**Positive-ion fecal metabolite differences between anemic chronic renal failure patients and healthy adults**

This comparison uses stool from adults with anemia due to advanced chronic renal failure (eGFR below 20, not on dialysis) and from age- and sex-matched healthy adults, measured by untargeted reversed-phase LC-MS in positive ion mode. Anemia in kidney failure arises mainly from reduced erythropoietin production, and the uremic state alters the gut microbial community. Patient groups can also differ from controls in diet and medication.

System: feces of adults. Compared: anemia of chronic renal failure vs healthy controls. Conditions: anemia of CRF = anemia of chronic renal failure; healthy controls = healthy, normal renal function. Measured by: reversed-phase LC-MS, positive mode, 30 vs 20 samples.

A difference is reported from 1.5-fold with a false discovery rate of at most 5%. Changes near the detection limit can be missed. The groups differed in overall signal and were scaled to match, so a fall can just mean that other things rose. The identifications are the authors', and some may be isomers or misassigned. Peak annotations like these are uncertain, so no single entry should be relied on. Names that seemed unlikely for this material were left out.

Of 69 compounds compared, 4 were higher and 3 lower in “anemia of CRF” than in “healthy controls”.

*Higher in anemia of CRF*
3-Hydroxyanthranilic acid  2.4x, 24/30 agree
Imidazoleacetic acid  2.1x, 26/30 agree
Tryptamine  2x, 24/30 agree
Adenosine  1.8x, 25/30 agree

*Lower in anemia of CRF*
i-Urobilin  6.7x, 24/30 agree
Histamine  5.8x, 24/30 agree
Uracil  2.4x, 26/30 agree

i-Urobilin, which gut bacteria produce from bilirubin, and histamine are among the compounds lower in patients, together with uracil. Higher levels are seen for tryptophan-related compounds such as 3-hydroxyanthranilic acid and tryptamine, and for imidazoleacetic acid. Because this is an observational comparison, diet, drugs and differences in stool consistency may contribute alongside disease.